Title: PC 17:0_20:3

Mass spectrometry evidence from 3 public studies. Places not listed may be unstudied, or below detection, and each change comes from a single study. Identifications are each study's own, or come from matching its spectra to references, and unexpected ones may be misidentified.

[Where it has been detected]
* blood plasma (Homo sapiens): 1 study
* breast cancer cell lines (Homo sapiens): 1 study
* liver (Mus musculus): 1 study